== Metabolites in rumen fluid of Holstein heifers in spring (LC-MS, negative mode) ==

Holstein heifers about sixteen and a half months old were sampled in April, a period with a low temperature–humidity index. Their rumen fluid was obtained by oral stomach tube, filtered through gauze, snap-frozen and analysed by untargeted reverse-phase LC-MS in negative ion mode. The metabolites reflect feed breakdown by the rumen microbial community together with host contributions such as saliva.

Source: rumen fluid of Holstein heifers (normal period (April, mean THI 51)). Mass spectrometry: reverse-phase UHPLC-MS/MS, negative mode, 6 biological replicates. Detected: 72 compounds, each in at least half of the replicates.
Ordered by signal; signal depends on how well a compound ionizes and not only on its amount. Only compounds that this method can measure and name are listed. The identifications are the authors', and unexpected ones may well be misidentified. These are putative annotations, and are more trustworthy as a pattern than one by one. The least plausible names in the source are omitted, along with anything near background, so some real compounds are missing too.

1. Azelaic acid
2. 3-Hydroxycinnamic acid
3. Hippuric acid
4. Palmitic acid
5. Arachidic acid
6. Pentadecanoic acid
7. Xanthine
8. Phenyllactic acid
9. FA 17:1
10. FA 20:1
11. Glutamic acid
12. Gluconic acid
13. LPA 16:0
14. 4-Hydroxybenzaldehyde
15. Phenylalanine
16. Benzoic acid
17. 4-Hydroxyphenyllactic acid
18. Glutaric acid
19. LPA 18:0
20. Uracil
21. Chlorogenic acid
22. LPE 18:1
23. FA 20:2
24. 2-Hydroxyglutaric acid
25. Tyrosine
26. Uridine
27. Malic acid
28. PE 18:1_18:2
29. LPC 16:0
30. Thymidine
31. UMP
32. 4-Ethylphenol
33. FA 13:0
34. Lauric acid
35. Fructose
36. 3-Hydroxybutyric acid
37. GMP
38. N-Acetylglucosamine
39. Equol
40. Aspartic acid
41. 4-Pyridoxic acid
42. Ornithine
43. 3-Hydroxy-3-methylglutaric acid
44. LPC 18:1
45. LPE 18:2
46. Xanthosine
47. 2-Oxoadipic acid
48. Citrulline
49. LPC 18:2
50. Heptanoic acid
51. LPE 18:0
52. Mannitol
53. Threonine
54. Phenylacetylglycine
55. LPC 18:0
56. Chenodeoxycholic acid
57. 1-Methylxanthine
58. Ala-Leu
59. Glutamine
60. Pyridoxal
61. Guanosine
62. AMP
63. Histidine
64. 3-Aminoisobutyric acid
65. Arginine
66. Allantoin
67. Taurine
68. Quinic acid
69. Capric acid
70. Caprylic acid
71. DGDG 18:1_18:3
72. Cholic acid

Azelaic acid and 3-hydroxycinnamic acid dominate, with hippuric acid, saturated long-chain fatty acids and xanthine next. Odd-chain fatty acids such as pentadecanoic acid, which are characteristic of rumen bacteria, rank high. Short-chain volatile fatty acids, the main fermentation products, do not appear, as this reverse-phase method captures them poorly.